== Hindgut metabolites of honey bees colonized with a defined core community versus microbiota-deprived bees ==

Honey bee workers raised without gut bacteria were compared with sibling bees that were given a defined community of 11 core gut strains from five genera. Both groups were kept for a week on sucrose and sterilized pollen before their hindguts were sampled. Hindgut extracts were profiled by gas chromatography–mass spectrometry after silylation. Bacteria in the bee hindgut ferment pollen-derived sugars and phenolics and transform amino acids.

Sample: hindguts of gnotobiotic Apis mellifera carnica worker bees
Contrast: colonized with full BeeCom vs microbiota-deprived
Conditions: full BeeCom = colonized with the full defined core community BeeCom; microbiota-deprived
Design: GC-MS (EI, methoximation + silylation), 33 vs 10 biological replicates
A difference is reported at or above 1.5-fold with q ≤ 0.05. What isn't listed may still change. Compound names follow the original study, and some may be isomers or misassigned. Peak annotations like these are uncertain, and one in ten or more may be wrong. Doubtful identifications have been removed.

Of 78 compounds tested, 19 were higher and 21 lower in “full BeeCom” than in “microbiota-deprived”.

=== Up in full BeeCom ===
Anthranilic acid	51×
2-Hydroxyglutaric acid	17×
Desaminotyrosine	13×
Indolelactic acid	7.2×
Tyramine	6.3×
4-Hydroxyphenyllactic acid	4.3×
Cadaverine	3.5×
Succinic acid	3.4×
Glycerol 2-phosphate	3.3×
Hypoxanthine	3.2×
Benzoic acid	2.9×
Kynurenic acid	2.8×
Thymine	2.8×
GABA	2.8×
Proline	2.6×
Uracil	2.5×
Lysine	2.2×
Alanine	2.1×
Phenyllactic acid	2×

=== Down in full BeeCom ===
Ketoleucine	44×
Gluconic acid	36×
N-Acetylglucosamine	17×
Caffeic acid	16×
Citric acid	15×
4-Hydroxycinnamic acid	11×
Sorbitol	7.6×
Gluconolactone	7.2×
Aspartic acid	4.5×
Fructose	3.4×
myo-Inositol	3.2×
Asparagine	3.1×
Inosine	2.8×
2-Oxoglutaric acid	2.2×
Malic acid	2.2×
3-Methyl-2-oxovaleric acid	2×
Tyrosine	2×
3-Hydroxy-3-methylglutaric acid	1.9×
Kynurenine	1.9×
Phenylalanine	1.9×
Methionine	1.7×

Compounds that gut bacteria typically make from aromatic amino acids rise with colonization: anthranilic acid, desaminotyrosine, indolelactic acid, 4-hydroxyphenyllactic acid and phenyllactic acid. Substrates fall, including sugars and sugar alcohols, gluconic acid, citric acid and the pollen phenolic acids caffeic and 4-hydroxycinnamic acid. This pattern fits bacterial consumption of the diet.